Brain metabolites of vehicle-treated C57BL/6 mice at postnatal day 56 compared with day 21

A mid-brain segment including the basal ganglia was compared between control mice at postnatal day 56 and at day 21. The day-21 animals had just reached weaning age and had received a sweetened-water vehicle by mouth, whereas the day-56 animals had been eating chow and drinking plain water since weaning. The comparison therefore captures brain maturation together with the change from milk to solid food.

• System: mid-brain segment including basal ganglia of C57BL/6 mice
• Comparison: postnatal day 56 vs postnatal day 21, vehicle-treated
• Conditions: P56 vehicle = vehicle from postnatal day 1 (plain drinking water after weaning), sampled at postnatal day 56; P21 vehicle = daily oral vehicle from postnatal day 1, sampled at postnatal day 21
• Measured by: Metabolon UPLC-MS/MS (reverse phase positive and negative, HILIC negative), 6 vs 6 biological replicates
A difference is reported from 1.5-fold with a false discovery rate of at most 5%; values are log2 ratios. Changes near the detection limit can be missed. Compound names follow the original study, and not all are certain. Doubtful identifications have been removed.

Of 774 compounds compared, 65 were higher and 86 lower in “P56 vehicle” than in “P21 vehicle”.

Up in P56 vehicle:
Molecule	Log2 fold change	Consistent replicates
PC P-18:0/18:2 (tentative)	+3.0	6/6
MG 18:1	+2.3	6/6
MG 20:3 (tentative)	+2.3	6/6
Cysteinylglycine disulfide (tentative)	+2.0	6/6
Behenoyl ethanolamide (tentative)	+1.8	6/6
6-Phosphogluconic acid	+1.7	6/6
Chiro-inositol	+1.7	6/6
Hexose diphosphate	+1.7	6/6
Arachidoyl ethanolamide (tentative)	+1.6	6/6
S1P	+1.6	6/6
Adenosine	+1.6	6/6
CAR 5:0;DC	+1.5	6/6
GDP	+1.5	6/6
Trimethylamine N-oxide	+1.5	6/6
LPE 20:1 (tentative)	+1.4	6/6
4-Pyridoxic acid	+1.3	6/6
N6-Carboxymethyllysine	+1.3	6/6
Palmitoylethanolamide	+1.2	5/6
Equol sulfate	+1.2	6/6
Cystine	+1.2	3/3
Phenol sulfate	+1.2	6/6
N-Oleoyl serine	+1.1	5/6
Cysteinesulfinic acid	+1.1	5/5
Pyridoxal 5'-phosphate	+1.1	6/6
N-Palmitoyl serine	+1.1	5/6
LPC P-18:1 (tentative)	+1.1	6/6
HexCer 18:1;O2/23:1 or HexCer 17:1;O2/24:1 (tentative)	+1.1	6/6
PC P-18:0/18:1	+1.0	6/6
PI 16:0_18:1 (tentative)	+1.0	6/6
PE P-18:1/18:1 (tentative)	+1.0	6/6
Uric acid	+0.9	6/6
Argininosuccinic acid	+0.9	6/6
6-Oxopiperidine-2-carboxylic acid	+0.9	6/6
Betaine aldehyde	+0.9	6/6
Nonadecanoic acid	+0.9	5/6
gamma-Glu-Val	+0.9	6/6
Deoxyadenosine	+0.9	5/5
Cysteine-glutathione disulfide	+0.9	6/6
PC P-16:0/18:1 (tentative)	+0.8	6/6
SHexCer 18:1;O2/24:1	+0.8	6/6
Urea	+0.8	6/6
Ergothioneine	+0.8	6/6
Palmitoyl-CoA	+0.8	5/6
HexCer 18:1;O2/24:1;OH (tentative)	+0.7	6/6
Gluconic acid	+0.7	6/6
Retinol	+0.7	6/6
gamma-Glu-Ser	+0.7	6/6
LPC 24:1 (tentative)	+0.7	6/6
Docosahexaenoylcholine	+0.7	4/4
2-Hydroxyglutaric acid	+0.7	6/6
CAR 24:1 (tentative)	+0.7	6/6
Adenine	+0.7	6/6
LPE P-18:1 (tentative)	+0.7	6/6
gamma-Glu-Gly	+0.7	6/6
SM 41:2;O2 (tentative)	+0.7	6/6
Dehydroascorbic acid	+0.6	6/6
Pyroglutamic acid	+0.6	6/6
N-Glycolylneuraminic acid	+0.6	6/6
gamma-Glu-Thr	+0.6	6/6
gamma-Glu-Phe	+0.6	6/6
PC P-18:0/22:6 (tentative)	+0.6	6/6
Glycerophosphoethanolamine	+0.6	6/6
Succinylcarnitine	+0.6	6/6
Xanthosine	+0.6	6/6

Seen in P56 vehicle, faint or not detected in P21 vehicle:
Compound	Replicates detected
NAE 24:1 (tentative)	6/6

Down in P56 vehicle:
Metabolite	Log2 fold change	Consistent replicates
Tauromuricholic acid	-3.6	6/6
Taurocholic acid	-3.4	6/6
Phenylacetylglutamic acid	-2.8	2/2
Hypotaurine	-1.9	6/6
Homocitrulline	-1.9	6/6
Imidazolepropionic acid	-1.8	6/6
Dimethylglycine	-1.8	6/6
PC O-16:0/18:2 (tentative)	-1.7	6/6
Cer 18:0;O2/18:0 (tentative)	-1.6	6/6
Galactosylglycerol	-1.6	6/6
HexCer 18:0;O2/18:0 (tentative)	-1.5	6/6
PC 14:0_20:4 (tentative)	-1.4	6/6
N-Acetylputrescine	-1.4	6/6
2,4-Dihydroxybutanoic acid	-1.3	6/6
PC 14:0_16:0	-1.3	6/6
PC 15:0_18:2 (tentative)	-1.2	6/6
Putrescine	-1.2	6/6
Pipecolic acid	-1.2	6/6
2-Hydroxybutyric acid or 2-Hydroxyisobutyric acid	-1.2	6/6
5-Hydroxylysine	-1.1	6/6
PE 16:0_18:0 (tentative)	-1.1	6/6
N-Acetylhistidine	-1.1	5/5
IMP	-1.1	6/6
PC 16:1_18:2 (tentative)	-1.1	6/6
LPC 14:0 (tentative)	-1.1	6/6
CAR 6:0;OH	-1.1	6/6
PC 16:0_18:3 (tentative)	-1.1	6/6
Lauric acid	-1.1	6/6
Stachydrine	-1.1	6/6
Cer 38:1;O2 (tentative)	-1.0	6/6
Guanidinoethyl sulfonate	-1.0	4/4
Fructoselysine	-1.0	6/6
Sphinganine	-1.0	6/6
LPC 14:0	-1.0	6/6
PE 18:0_20:3 (tentative)	-1.0	6/6
PC 18:2_20:4 (tentative)	-1.0	6/6
PC O-16:0/18:0 (tentative)	-1.0	6/6
FA 14:2 (tentative)	-1.0	5/6
4-Guanidinobutanoic acid	-0.9	6/6
SM 18:0;O2/22:0 (tentative)	-0.9	6/6
1-Methylhistamine	-0.9	6/6
trans-4-Hydroxyproline	-0.9	6/6
PC O-18:0/18:2 (tentative)	-0.9	6/6
Cystathionine	-0.9	6/6
Desmosterol	-0.9	6/6
HexCer 18:1;O2/18:0	-0.9	6/6
UDP-glucuronic acid	-0.9	6/6
FA 22:3	-0.9	6/6
LPC 20:2 (tentative)	-0.8	6/6
Homostachydrine (tentative)	-0.8	6/6
Cer 18:1;O2/16:0	-0.8	6/6
PC 18:0_18:0	-0.8	6/6
Hydroxytrimethyllysine (tentative)	-0.8	6/6
Kynurenine	-0.8	6/6
beta-Citrylglutamic acid	-0.8	6/6
CAR 4:0	-0.8	5/6
Cer 40:2;O2 (tentative)	-0.8	5/5
SM 38:0;O2 (tentative)	-0.8	6/6
1-Methylinosine	-0.8	6/6
Cer 18:1;O2/18:0 (tentative)	-0.8	6/6
SM 36:0;O2 (tentative)	-0.8	6/6
PC 18:2_18:2	-0.8	6/6
FA 16:2	-0.7	5/6
PC 15:0_16:0 (tentative)	-0.7	6/6
N-Acetylasparagine	-0.7	6/6
PC 16:0_20:5 (tentative)	-0.7	6/6
CAR 5:0	-0.7	6/6
PE 18:2_22:6 (tentative)	-0.7	6/6
PE 16:0_16:0 (tentative)	-0.7	6/6
PE P-16:0/18:2 (tentative)	-0.7	6/6
C-Glycosyltryptophan	-0.7	6/6
Phe-Ala	-0.7	6/6
N-Carbamoylglutamic acid	-0.7	6/6
3-Methylhistidine	-0.7	5/5
N6-Methyllysine	-0.7	6/6
N1-Acetylspermidine or N8-Acetylspermidine	-0.6	6/6
HexCer 18:1;O2/20:0 (tentative)	-0.6	6/6
PC O-16:0/16:0 (tentative)	-0.6	6/6
UMP	-0.6	6/6
LPE 18:2 (tentative)	-0.6	6/6
gamma-Tocopherol or beta-Tocopherol	-0.6	6/6
PS 18:0_22:5 (tentative)	-0.6	6/6
CAR 18:2 (tentative)	-0.6	5/6
PC 16:0_18:0	-0.6	6/6
PE P-18:1/18:2 (tentative)	-0.6	6/6

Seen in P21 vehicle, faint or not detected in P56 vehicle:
Molecule	Replicates detected
Methionine sulfone	5/6

Myelin-associated lipids are higher in the older brains, including plasmalogens such as PC P-18:0/18:2, sulfatide (SHexCer 18:1;O2/24:1) and a hydroxylated hexosylceramide (HexCer 18:1;O2/24:1;OH). Taurine-conjugated bile acids and hypotaurine are markedly higher at day 21. The day-21 group has four males and two females while the day-56 group has two males and four females, so some differences may relate to sex.